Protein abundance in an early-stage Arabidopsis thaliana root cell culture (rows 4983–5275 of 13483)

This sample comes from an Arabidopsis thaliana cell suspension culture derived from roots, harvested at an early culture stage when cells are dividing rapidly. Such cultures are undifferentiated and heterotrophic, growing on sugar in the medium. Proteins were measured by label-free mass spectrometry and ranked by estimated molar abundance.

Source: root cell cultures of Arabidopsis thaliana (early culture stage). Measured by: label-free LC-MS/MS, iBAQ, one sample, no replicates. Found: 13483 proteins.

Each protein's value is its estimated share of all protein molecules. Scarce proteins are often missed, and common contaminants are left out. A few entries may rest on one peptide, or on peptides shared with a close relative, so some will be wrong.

| gene name | name | abundance (ppm) |
| --- | --- | --- |
| KIN14E | Kinesin-like protein KIN-14E | 18 |
| At1g73940 | (thale cress) hypothetical protein | 18 |
| TUBB8 | Tubulin beta-8 chain | 18 |
| EPSIN3 | Clathrin interactor EPSIN 3 | 18 |
| SS4 | Probable starch synthase 4, chloroplastic/amyloplastic | 18 |
| ACA7 | Putative calcium-transporting ATPase 7, plasma membrane-type | 18 |
| AT3G49800 |  | 18 |
| ATG8D | Autophagy-related protein 8d | 18 |
| FTSHI4 | Probable inactive ATP-dependent zinc metalloprotease FTSHI 4, chloroplastic | 18 |
| At3g13800 | At3g13800 | 18 |
| PATL6 | Patellin-6 | 18 |
| At5g05200 | Uncharacterized aarF domain-containing protein kinase At5g05200, chloroplastic | 18 |
| At2g37240 | Thioredoxin-like protein AAED1, chloroplastic | 18 |
| At4g31440 | Transcriptional regulator of RNA polII, SAGA, subunit | 18 |
| B''DELTA | Probable serine/threonine protein phosphatase 2A regulatory subunit B''delta | 18 |
| FAD7 | sn-2 acyl-lipid omega-3 desaturase (ferredoxin), chloroplastic | 18 |
| At2g33600 | CRL2 | 18 |
| SCPL45 | Serine carboxypeptidase-like 45 | 18 |
| RS40 | Serine/arginine-rich splicing factor RS40 | 18 |
| FHY3 | Protein FAR-RED ELONGATED HYPOCOTYL 3 | 18 |
| At5g44710 | Small ribosomal subunit protein mS33 | 18 |
| PAP9 | Probable plastid-lipid-associated protein 9, chloroplastic | 18 |
| GAE5 | UDP-glucuronate 4-epimerase 5 | 18 |
| At3g19360 | Zinc finger CCCH domain-containing protein 39 | 18 |
| IQD2 | Protein IQ-DOMAIN 2 | 17 |
| OFUT39 | O-fucosyltransferase 39 | 17 |
| ELD1 | Glycosyltransferase-like KOBITO 1 | 17 |
| At4g26650 | HnRNP-like protein | 17 |
| NIFU5 | NifU-like protein 5, mitochondrial | 17 |
| At5g64730 | WD repeat domain-containing protein 83 | 17 |
| GEK1 | D-aminoacyl-tRNA deacylase | 17 |
| SOG1 | SUPPRESSOR OF GAMMA RESPONSE 1 | 17 |
| SAT3 | Serine acetyltransferase 3, mitochondrial | 17 |
| At2g43240 | CMP-sialic acid transporter 2 | 17 |
| JMJ27 | Lysine-specific demethylase JMJ27 | 17 |
| MED27 | Mediator of RNA polymerase II transcription subunit 27 | 17 |
| AT1G48550 |  | 17 |
| PAO3 | Polyamine oxidase 3 | 17 |
| AT5G54870 |  | 17 |
| KAPP | Protein phosphatase 2C 70 | 17 |
| At4g14600 | Bet1-like protein At4g14600 | 17 |
| CAP-D2 | Condensin-1 complex subunit CAP-D2 | 17 |
| ACP4 | Acyl carrier protein 4, chloroplastic | 17 |
| At4g31930 | Mitochondrial glycoprotein family protein | 17 |
| At4g31080 | Lunapark zinc ribbon domain-containing protein | 17 |
| VIP5 | Protein RTF1 homolog | 17 |
| AT4G16100 |  | 17 |
| MYB3R3 | Transcription factor MYB3R-3 | 17 |
| PRA1F2 | PRA1 family protein F2 | 17 |
| At1g01630 | Putative polyphosphoinositide binding protein | 17 |
| NRPC1 | DNA-directed RNA polymerase III subunit 1 | 17 |
| AT5G51400 |  | 17 |
| THO2 | THO complex subunit 2 | 17 |
| At4g33640 | Costars family protein At4g33640 | 17 |
| At3g08980 | Mitochondrial inner membrane protease subunit 2 | 17 |
| PPD5 | PsbP domain-containing protein 5, chloroplastic | 17 |
| At2g05250 | Uncharacterized protein At2g05250 | 17 |
| At1g28540 | (thale cress) hypothetical protein | 17 |
| At4g34310 | Alpha/beta-Hydrolases superfamily protein | 17 |
| At1g03350 | BSD domain-containing protein | 17 |
| BLI | Protein BLISTER | 17 |
| PLL1 | Protein phosphatase 2C 29 | 17 |
| AKR4C9 | NADPH-dependent aldo-keto reductase, chloroplastic | 17 |
| CHMP1A | ESCRT-related protein CHMP1A | 17 |
| RCE2 | Probable NEDD8-conjugating enzyme Ubc12-like | 17 |
| SRS7 | Protein SHI RELATED SEQUENCE 7 | 17 |
| At1g33230 | TMPIT-like protein | 17 |
| At4g36210 | Transmembrane/coiled-coil protein (DUF726) | 17 |
| FDM5 | Factor of DNA methylation 5 | 17 |
| CHER1 | Choline transporter protein 1 | 17 |
| At5g05510 | (thale cress) hypothetical protein | 17 |
| At1g02890 | AAA+ ATPase domain-containing protein | 17 |
| NADK3 | NADH kinase | 17 |
| GATA24 | GATA transcription factor 24 | 17 |
| AT2G17930 |  | 17 |
| SRL1 | Pre-mRNA splicing factor SR-like 1 | 17 |
| UTR3 | UDP-galactose/UDP-glucose transporter 3 | 17 |
| SRK2I | Serine/threonine-protein kinase SRK2I | 17 |
| CPK6 | Calcium-dependent protein kinase 6 | 17 |
| At5g24460 | Uncharacterized protein | 17 |
| OFUT1 | O-fucosyltransferase 1 | 17 |
| At3g45770 | Enoyl-[acyl-carrier-protein] reductase, mitochondrial | 17 |
| At4g23840 | Uncharacterized protein AT4g23840 | 17 |
| At5g15220 | (thale cress) hypothetical protein | 17 |
| PEX19-2 | Peroxisome biogenesis protein 19-2 | 17 |
| CLPR2 | ATP-dependent Clp protease proteolytic subunit-related protein 2, chloroplastic | 17 |
| SYP51 | Syntaxin-51 | 17 |
| At1g64185 | (thale cress) hypothetical protein | 17 |
| At4g03120 | U1 small nuclear ribonucleoprotein C | 17 |
| BPC2 | Protein BASIC PENTACYSTEINE2 | 17 |
| At5g16890 | Exostosin family protein | 17 |
| ATS3A | Embryo-specific protein ATS3A | 17 |
| CLPP3 | ATP-dependent Clp protease proteolytic subunit 3, chloroplastic | 17 |
| At1g71780 | WD repeat protein | 17 |
| STR18 | Thiosulfate sulfurtransferase 18 | 17 |
| CID10 | Polyadenylate-binding protein-interacting protein 10 | 17 |
| PME31 | Pectinesterase 31 | 17 |
| MKK3 | Mitogen-activated protein kinase kinase 3 | 17 |
| At1g05430 | Uncharacterized protein At1g05430 | 17 |
| PCMP-H28 | Pentatricopeptide repeat-containing protein At4g21065 | 17 |
| DUF7 | DUF724 domain-containing protein 7 | 17 |
| RLPH2 | Tyrosine-protein phosphatase RLPH2 | 17 |
| XBCP3 |  | 17 |
| MPK16 | Mitogen-activated protein kinase 16 | 17 |
| ARD2 | Acireductone dioxygenase 2 | 17 |
| MTERF4 | Transcription termination factor MTERF4, chloroplastic | 17 |
| PDK | [Pyruvate dehydrogenase (acetyl-transferring)] kinase, mitochondrial | 17 |
| AHL7 | AT-hook motif nuclear-localized protein 7 | 17 |
| At2g41945 | (thale cress) hypothetical protein | 17 |
| BRR2C | DExH-box ATP-dependent RNA helicase DExH14 | 17 |
| At1g47820 | (thale cress) hypothetical protein | 17 |
| SDN1 | Small RNA degrading nuclease 1 | 17 |
| SPS4 | Sucrose-phosphate synthase 4 | 17 |
| At2g44820 | (thale cress) hypothetical protein | 17 |
| PLC2 | Phosphoinositide phospholipase C 2 | 17 |
| PAT13 | Probable protein S-acyltransferase 13 | 17 |
| At1g76760 | Thioredoxin Y1, chloroplastic | 17 |
| At4g08230 | Glycine-rich protein | 17 |
| MOS14 | Transportin MOS14 | 17 |
| AT5G35690 |  | 17 |
| At3g54980 | Pentatricopeptide repeat-containing protein At3g54980, mitochondrial | 17 |
| At2g40230 | (thale cress) hypothetical protein | 17 |
| FRS12 | Protein FAR1-RELATED SEQUENCE 12 | 17 |
| At5g13310 | (thale cress) hypothetical protein | 17 |
| LYK3 | LysM domain receptor-like kinase 3 | 17 |
| At5g04060 | Probable methyltransferase PMT7 | 17 |
| At5g07590 | WD repeat-containing protein WRAP73 | 17 |
| At1g68730 | DNL-type domain-containing protein | 17 |
| XYLT | Beta-1,2-xylosyltransferase | 17 |
| VOZ2 | Transcription factor VOZ2 | 17 |
| NRPE1 | DNA-directed RNA polymerase V subunit 1 | 17 |
| NAC053 | NAC domain-containing protein 53 | 17 |
| TRZ4 | tRNAse Z TRZ4, mitochondrial | 17 |
| PLM | Protein PHLOEM UNLOADING MODULATOR | 17 |
| At1g03900 | Uncharacterized protein At1g03900 | 17 |
| IAN9 | Immune-associated nucleotide-binding protein 9 | 17 |
| SMC5 | Structural maintenance of chromosomes protein 5 | 17 |
| COG2 | Conserved oligomeric Golgi complex subunit 2 | 17 |
| At1g28680 | (thale cress) hypothetical protein | 17 |
| At1g74010 | strictosidine synthase | 17 |
| THO5B | THO complex subunit 5B | 17 |
| At2g35800 | EF-hand domain-containing protein | 17 |
| At3g25470 | RNA-binding S4 domain-containing protein | 17 |
| DWA2 | WD repeat-containing protein DWA2 | 17 |
| GLCAT14A | Beta-glucuronosyltransferase GlcAT14A | 16 |
| At3g49890 | Uncharacterized protein | 16 |
| ML1 | Protein MEI2-like 1 | 16 |
| At1g19240 | T29M8.11 | 16 |
| ISA1 | Isoamylase 1, chloroplastic | 16 |
| GK3 | Guanylate kinase 3, chloroplastic | 16 |
| ATJ15 | Chaperone protein dnaJ 15 | 16 |
| At5g49400 | (thale cress) hypothetical protein | 16 |
| At2g19870 | rRNA methyltransferase 1, mitochondrial | 16 |
| ATILP1 |  | 16 |
| BEL1 | Homeobox protein BEL1 homolog | 16 |
| At1g30890 | Integral membrane HRF1 family protein | 16 |
| COX6B-3 | Cytochrome c oxidase subunit 6b-3 | 16 |
| TOL3 | TOM1-like protein 3 | 16 |
| At3g04490 | Exportin-4 | 16 |
| PAE5 | Pectin acetylesterase 5 | 16 |
| LOG4 | Cytokinin riboside 5'-monophosphate phosphoribohydrolase LOG4 | 16 |
| NUDT16 | Nudix hydrolase 16, mitochondrial | 16 |
| APUM6 | Pumilio homolog 6, chloroplastic | 16 |
| At4g34360 | EEF1A lysine methyltransferase 4 | 16 |
| MAG5 | Protein transport protein SEC16A homolog | 16 |
| PAE7 | Pectin acetylesterase 7 | 16 |
| TGH | G patch domain-containing protein TGH | 16 |
| At1g16860 | Uncharacterized membrane protein At1g16860 | 16 |
| CSY1 | Citrate synthase 1, peroxisomal | 16 |
| At4g04614 | At4g04614 | 16 |
| IQD32 | Protein IQ-DOMAIN 32 | 16 |
| HO1 | Heme oxygenase 1, chloroplastic | 16 |
| At5g17010 | D-xylose-proton symporter-like 2 | 16 |
| KPHMT2 | 3-methyl-2-oxobutanoate hydroxymethyltransferase 2, mitochondrial | 16 |
| PRFB1 | Peptide chain release factor PrfB1, chloroplastic | 16 |
| SSL7 | Protein STRICTOSIDINE SYNTHASE-LIKE 7 | 16 |
| FPGS2 | Folylpolyglutamate synthase | 16 |
| PURU1 | Formyltetrahydrofolate deformylase 1, mitochondrial | 16 |
| At3g32930 | 6,7-dimethyl-8-ribityllumazine synthase | 16 |
| STE1 | Delta(7)-sterol-C5(6)-desaturase 1 | 16 |
| At5g62910 | RING-type domain-containing protein | 16 |
| At1g03280 | TFIIE-alpha 1 | 16 |
| CBSDUFCH2 | DUF21 domain-containing protein At1g55930, chloroplastic | 16 |
| AT1G75640 |  | 16 |
| FOLB1 | Dihydroneopterin aldolase 1 | 16 |
| At3g16565 | Threonyl and alanyl tRNA synthetase second additional domain-containing protein | 16 |
| NUDT2 | Nudix hydrolase 2 | 16 |
| At4g23740 | Probable inactive receptor kinase At4g23740 | 16 |
| IMPA9 | Importin subunit alpha-9 | 16 |
| OBGL | GTP-binding protein OBGC, chloroplastic | 16 |
| RUS2 | Protein root UVB sensitive 2, chloroplastic | 16 |
| CP33 | RNA-binding protein CP33, chloroplastic | 16 |
| At4g01037 | Protein WHAT'S THIS FACTOR 1 homolog, chloroplastic | 16 |
| DER1 | Derlin-1 | 16 |
| ASK21 | SKP1-like protein 21 | 16 |
| At5g32450 | RRM domain-containing protein | 16 |
| SPHK1 | Sphingosine kinase 1 | 16 |
| AT3G15690 |  | 16 |
| QSOX1 | Sulfhydryl oxidase 1 | 16 |
| KTI12 | Protein KTI12 homolog | 16 |
| At3g01560 | Proline-rich receptor-like kinase, putative (DUF1421) | 16 |
| At4g25180 | At4g25180 | 16 |
| GC5 | Golgin candidate 5 | 16 |
| ADT6 | Arogenate dehydratase/prephenate dehydratase 6, chloroplastic | 16 |
| BZIP10 | Basic leucine zipper 10 | 16 |
| At5g52410 | Oxidoreductase/transition metal ion-binding protein | 16 |
| PRT1 | E3 ubiquitin-protein ligase PRT1 | 16 |
| HDG6 | Homeobox-leucine zipper protein HDG6 | 16 |
| PRFB2 | Peptide chain release factor PrfB2, chloroplastic | 16 |
| AHA4 | ATPase 4, plasma membrane-type | 16 |
| At1g66430 | Probable fructokinase-6, chloroplastic | 16 |
| At1g55830 | (thale cress) hypothetical protein | 16 |
| HPR3 | Glyoxylate/hydroxypyruvate reductase HPR3 | 16 |
| MEFG1 | Elongation factor G-1, mitochondrial | 16 |
| At5g10910 | MraW methylase family protein | 16 |
| SBE3 | 1,4-alpha-glucan-branching enzyme 3, chloroplastic/amyloplastic | 16 |
| ARGAH1 | Arginase 1, mitochondrial | 16 |
| XTH23 | Probable xyloglucan endotransglucosylase/hydrolase protein 23 | 16 |
| FPG1 | Formamidopyrimidine-DNA glycosylase | 16 |
| At2g42475 | MATH domain and coiled-coil domain-containing protein At2g42475 | 16 |
| At1g21390 | (thale cress) hypothetical protein | 16 |
| At1g12800 | Uncharacterized protein At1g12800 | 16 |
| VPS41 | Vacuolar protein sorting-associated protein 41 homolog | 16 |
| ALS3 | Protein ALUMINUM SENSITIVE 3 | 16 |
| At1g62010 | Mitochondrial transcription termination factor family protein | 16 |
| At3g07170 | AT3G07170 protein | 16 |
| FTSHI5 | Probable inactive ATP-dependent zinc metalloprotease FTSHI 5, chloroplastic | 16 |
| At3g08960 | ARM repeat superfamily protein | 16 |
| GTE1 | Transcription factor GTE1 | 16 |
| At5g58950 | At5g58950 | 16 |
| At4g24730 | Manganese-dependent ADP-ribose/CDP-alcohol diphosphatase | 16 |
| AIG2C | Protein AIG2 C | 16 |
| TOL6 | TOM1-like protein 6 | 16 |
| ING2 | PHD finger protein ING2 | 16 |
| PI4KA1 | Phosphatidylinositol 4-kinase alpha 1 | 16 |
| AT3G12510 |  | 16 |
| At3g54350 | (thale cress) hypothetical protein | 16 |
| At1g24267 | BZIP transcription factor, putative (DUF1664) | 16 |
| At1g52780 | RING-type E3 ubiquitin transferase | 16 |
| At4g24290 | MACPF domain-containing protein At4g24290 | 16 |
| At5g61450 | P-loop containing nucleoside triphosphate hydrolases superfamily protein | 16 |
| At1g30760 | Monolignol oxidoreductase AtBBE-like 13 | 16 |
| At1g24240 | At1g24240/F3I6_17 | 16 |
| At2g40630 | Uncharacterized conserved protein (UCP030365) | 16 |
| HGO | Homogentisate 1,2-dioxygenase | 16 |
| IMPL1 | Phosphatase IMPL1, chloroplastic | 16 |
| At3g62620 | At3g62620 | 16 |
| At1g03250 | R3H domain protein | 16 |
| NTRC | NADPH-dependent thioredoxin reductase 3 | 16 |
| AT2G30160 |  | 16 |
| EXO84C | Exocyst complex component EXO84C | 16 |
| CIP111 | Calmodulin-interacting protein 111 | 16 |
| ATR3 | NADPH-dependent diflavin oxidoreductase 1 | 16 |
| At1g26300 | BSD domain-containing protein | 16 |
| MIP2 | MAG2-interacting protein 2 | 16 |
| NDX | Nodulin homeobox | 16 |
| CCD1 | Carotenoid 9,10(9',10')-cleavage dioxygenase 1 | 16 |
| At1g25375 | Metallo-hydrolase/oxidoreductase superfamily protein | 16 |
| DCR | BAHD acyltransferase DCR | 16 |
| gpmA2 | 2,3-bisphosphoglycerate-dependent phosphoglycerate mutase 2 | 16 |
| At1g15860 | Defective in cullin neddylation protein | 16 |
| CATHB2 | Cathepsin B-like protease 2 | 16 |
| At1g22060 | Sporulation-specific protein | 16 |
| NPC3 | Non-specific phospholipase C3 | 16 |
| At5g65207 | Uncharacterized protein | 16 |
| JJJ1 | DNAJ protein JJJ1 homolog | 16 |
| At2g34310 | Uncharacterized protein | 16 |
| At5g19900 | PRLI-interacting factor A | 16 |
| At5g57000 | Uncharacterized protein At5g57000 | 16 |
| At5g51180 | DUF676 domain-containing protein | 16 |
| OMTF3 |  | 16 |
| AT4G17010 |  | 16 |
| PRXIIC | Peroxiredoxin-2C | 16 |
| At1g10990 | At1g10990 | 16 |
| At5g22120 | Uncharacterized protein At5g22120 | 16 |
| CXE5 | Probable carboxylesterase 5 | 16 |
| At5g58090 | Glucan endo-1,3-beta-glucosidase 6 | 16 |
| rps7-A | Small ribosomal subunit protein uS7cz/uS7cy | 16 |
| SDH7B | Succinate dehydrogenase subunit 7B, mitochondrial | 16 |
| At4g28706 | PfkB-like carbohydrate kinase family protein | 16 |
| At1g77480 | Aspartic proteinase Asp1 | 16 |
| TS2 | Threonine synthase 2, chloroplastic | 16 |
| TCP20 | Transcription factor TCP20 | 16 |
| AT3G08600 |  | 16 |
| GTF2H2 | General transcription factor IIH subunit 2 | 16 |
| SPP3A | Probable sucrose-phosphatase 3a | 16 |
| At3g62450 | (thale cress) hypothetical protein | 16 |
| At2g01410 | NHL domain-containing protein | 16 |
| SAC3A | SAC3 family protein A | 16 |
| SCPL42 | Serine carboxypeptidase-like 42 | 16 |
| CNX2 | GTP 3',8-cyclase, mitochondrial | 16 |
| NUDT23 | Nudix hydrolase 23, chloroplastic | 16 |
| 5FCL | 5-formyltetrahydrofolate cyclo-ligase, mitochondrial | 16 |